Fecal metabolites of C57BL/6N mice given mucin in drinking water, positive-mode LC-MS

Male C57BL/6N mice received 1% mucin in their drinking water for one month, and their feces were compared with those of control mice on plain water by untargeted LC-MS in positive ion mode. Mucins are heavily glycosylated glycoproteins of the intestinal mucus layer. Gut bacteria can break them down for energy, especially when other nutrients are scarce. Fecal metabolites combine dietary, host and microbial contributions.

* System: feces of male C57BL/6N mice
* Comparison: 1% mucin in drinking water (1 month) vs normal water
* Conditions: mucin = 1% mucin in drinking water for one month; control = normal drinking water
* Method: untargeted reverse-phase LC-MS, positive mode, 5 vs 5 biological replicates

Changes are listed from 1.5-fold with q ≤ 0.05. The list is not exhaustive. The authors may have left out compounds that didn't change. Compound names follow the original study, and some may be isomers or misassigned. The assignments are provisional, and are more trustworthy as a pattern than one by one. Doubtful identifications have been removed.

Of 24 compounds tested, 14 were higher and 8 lower in “mucin” than in “control”.

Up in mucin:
Arg-Leu: 7.4×, 5/5 agree; Val-Val: 5.5×, 5/5 agree; Val-Phe: 5.4×, 5/5 agree; Val-Ile: 5.3×, 5/5 agree; Leu-Leu: 5.2×, 5/5 agree; Thr-Ile: 4.5×, 5/5 agree; Thr-Val: 3.4×, 5/5 agree; Sphingosine: 3.2×, 5/5 agree; Leu-Gly: 2.3×, 4/5 agree; Ile-Met: 2.3×, 5/5 agree; Nicotinic acid: 2.2×, 5/5 agree; Ile-Trp: 2×, 5/5 agree; Pantothenic acid: 1.6×, 5/5 agree; Pipecolic acid: 1.5×, 5/5 agree.

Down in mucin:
12,13-DiHOME: 2.2×, 5/5 agree; LPC 18:0: 2.1×, 5/5 agree; Aspartic acid: 1.9×, 5/5 agree; LPC 18:2: 1.8×, 5/5 agree; MG 18:2: 1.6×, 5/5 agree; LPC 18:1: 1.6×, 5/5 agree; LPC 16:0: 1.6×, 5/5 agree; LPE 18:2: 1.5×, 5/5 agree.

Most of the compounds higher after mucin feeding are short peptides such as Arg-Leu, Val-Val, Val-Phe, Leu-Leu and Thr-Ile, in line with more protein reaching the colon and being degraded there. Leucine and isoleucine have the same mass, so the exact residue identities in these dipeptide names are tentative. On the lower side are several lysophosphatidylcholines (16:0, 18:0, 18:1, 18:2), 12,13-DiHOME and aspartic acid.